**Phenylacetylaspartic acid**

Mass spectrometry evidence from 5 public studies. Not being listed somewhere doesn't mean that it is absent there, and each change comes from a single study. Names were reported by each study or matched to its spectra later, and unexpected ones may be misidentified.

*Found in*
- urine (Homo sapiens)	2 studies
- meconium (Homo sapiens)	1 study
- feces (Homo sapiens)	1 study
- grain (Oryza sativa)	1 study